Intracellular metabolites of young Coscinodiscus radiatus cells grown in Mameliella culture filtrate

Young cells of the marine diatom Coscinodiscus radiatus were largely freed of bacteria and incubated for three days in a 0.2 µm filtrate of a Mameliella sp. CS4 culture grown in amino-acid-supplemented f/2+Si seawater medium. Mameliella is a marine alphaproteobacterium isolated from diatom cultures. Cell pellets were extracted with methanol and analysed by reverse-phase LC-MS for a panel of annotated metabolites related to the methionine cycle.

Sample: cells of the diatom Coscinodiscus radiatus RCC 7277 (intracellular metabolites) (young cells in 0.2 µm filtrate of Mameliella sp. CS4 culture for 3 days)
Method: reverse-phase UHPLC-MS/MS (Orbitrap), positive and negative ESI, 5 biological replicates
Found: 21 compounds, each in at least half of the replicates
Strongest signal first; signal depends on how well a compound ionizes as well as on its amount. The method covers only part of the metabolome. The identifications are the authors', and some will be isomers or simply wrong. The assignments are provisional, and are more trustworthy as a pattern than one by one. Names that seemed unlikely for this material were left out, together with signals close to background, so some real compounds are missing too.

| rank | compound |
| --- | --- |
| 1 | Dimethylsulfoniopropionate |
| 2 | Glutamic acid |
| 3 | Betaine |
| 4 | 2,3-Dihydroxypropane-1-sulfonic acid |
| 5 | Phenylalanine |
| 6 | Choline |
| 7 | CAR 2:0 |
| 8 | Arginine |
| 9 | Carnitine |
| 10 | 5'-Methylthioadenosine |
| 11 | Methionine |
| 12 | Adenosine |
| 13 | Methionine sulfoxide |
| 14 | Spermidine |
| 15 | Ornithine |
| 16 | Glutathione |
| 17 | N6-Methyladenosine |
| 18 | S-Adenosylhomocysteine |
| 19 | Adenine |
| 20 | EPA |
| 21 | Taurine |

DMSP is the most intense compound, well ahead of glutamate, betaine and 2,3-dihydroxypropane-1-sulfonate. Ion intensities reflect ionization efficiency as well as amount, so comparisons between compound classes are rough.